Annotated terpenoids and flavonoids in young leaves of yacón (Smallanthus sonchifolius), positive-ion LC-MS

Yacón is an Andean member of the sunflower family, grown here in a field in southern Germany from rhizome cuttings of a single clone. The first well-expanded leaf was collected 15 days after sprouting and extracted in aqueous ethanol for untargeted LC-MS. The leaves of this species are known for melampolide-type sesquiterpene lactones, kaurane-type diterpenoid acids, caffeic acid derivatives and flavonoids.

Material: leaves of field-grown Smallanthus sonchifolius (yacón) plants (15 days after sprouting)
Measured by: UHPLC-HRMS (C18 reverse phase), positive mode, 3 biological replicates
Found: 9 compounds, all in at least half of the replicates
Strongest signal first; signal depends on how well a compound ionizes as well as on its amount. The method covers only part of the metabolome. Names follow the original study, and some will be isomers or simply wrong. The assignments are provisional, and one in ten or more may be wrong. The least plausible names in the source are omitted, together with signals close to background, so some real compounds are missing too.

Enhydrin
Smaditerpenic acid E
Polymatin A
Longipilin acetate
Uvedalin
Uvedalin aldehyde
Pentahydroxymethoxyflavone glycoside
Polymatin B
8beta-Epoxyangeloyloxy-9alpha-ethoxy-14-oxo-acanthospermolide

Intensities in electrospray depend on how well each compound ionizes, so the order is a guide to signal rather than a strict ranking of amounts.